## MGDG 18:1_18:3

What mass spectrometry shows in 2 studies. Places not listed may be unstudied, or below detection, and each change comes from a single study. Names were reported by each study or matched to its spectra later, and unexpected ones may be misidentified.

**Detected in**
* cultured cells (Emiliania huxleyi)	1 study
* cultured cells (Emiliania huxleyi with Emiliania huxleyi virus)	1 study
* shoot (Lavandula angustifolia)	1 study